# Metabolite changes in black soybeans (Glycine max) at the end of Sojae Semen Praeparatum fermentation versus steamed beans, negative-ion LC-MS

Sojae Semen Praeparatum is a Chinese fermented black soybean product. Beans steamed with a herbal decoction are molded for five days and then incubated sealed for fifteen days. This comparison sets whole beans at the day-20 endpoint against the steamed beans before fermentation. Both were profiled by untargeted reverse-phase LC-MS in negative ion mode, with putative compound annotations.

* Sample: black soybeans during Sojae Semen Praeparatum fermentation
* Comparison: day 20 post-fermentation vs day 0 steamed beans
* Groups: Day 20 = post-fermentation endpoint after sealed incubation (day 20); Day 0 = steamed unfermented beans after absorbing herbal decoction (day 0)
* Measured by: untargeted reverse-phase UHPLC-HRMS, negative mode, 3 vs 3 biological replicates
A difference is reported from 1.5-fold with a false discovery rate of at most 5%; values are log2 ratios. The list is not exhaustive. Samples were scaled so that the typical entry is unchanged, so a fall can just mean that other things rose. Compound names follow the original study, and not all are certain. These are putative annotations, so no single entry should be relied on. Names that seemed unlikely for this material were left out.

Of 63 compounds tested, 14 were higher and 12 lower in “Day 20” than in “Day 0”.

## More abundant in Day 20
* Leu-Ala — +6.1, 3/3 agree, q=0.004
* Val-Pro — +5.6, 3/3 agree, q=0.004
* Gly-Leu — +5.4, 3/3 agree, q=0.004
* AMP — +5.2, 3/3 agree, q=0.004
* Proline — +5.0, 3/3 agree, q=0.04
* N-Acetylphenylalanine — +4.7, 3/3 agree, q=0.004
* Tyr-Ala — +4.3, 3/3 agree, q=0.004
* Glutamine — +3.8, 3/3 agree, q=0.004
* Phe-Ala — +3.8, 3/3 agree, q=0.007
* Val-Phe — +2.9, 3/3 agree, q=0.01
* Val-Gln — +2.4, 3/3 agree, q=0.03
* Serine — +2.0, 3/3 agree, q=0.02
* Glycine — +1.5, 3/3 agree, q=0.05
* Indolelactic acid — +1.4, 3/3 agree, q=0.05

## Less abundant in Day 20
* Sucrose — -8.0, 3/3 agree, q=0.001
* Adenine — -3.4, 3/3 agree, q=0.007
* Raffinose — -3.3, 3/3 agree, q=0.007
* Arginine — -3.2, 3/3 agree, q=0.01
* Indole-3-acetic acid — -2.4, 3/3 agree, q=0.004
* Glyceric acid — -2.2, 3/3 agree, q=0.004
* Azelaic acid — -1.8, 3/3 agree, q=0.01
* 9,12,13-Trihydroxy-15-octadecenoic acid — -1.3, 3/3 agree, q=0.05
* Ferulic acid — -1.0, 3/3 agree, q=0.03
* Mannitol — -0.9, 3/3 agree, q=0.03
* Galactose — -0.9, 3/3 agree, q=0.02
* Soyasaponin I — -0.8, 3/3 agree, q=0.03

Sucrose drops about 260-fold and raffinose about 10-fold, showing that these sugars of the beans have been largely consumed. Short dipeptides, proline (up about 32-fold), N-acetylphenylalanine and glutamine all increase, consistent with extensive protein hydrolysis. Arginine and adenine decline. The three replicates per stage are parallel tanks from a single fermentation batch, so batch-to-batch variation is not captured.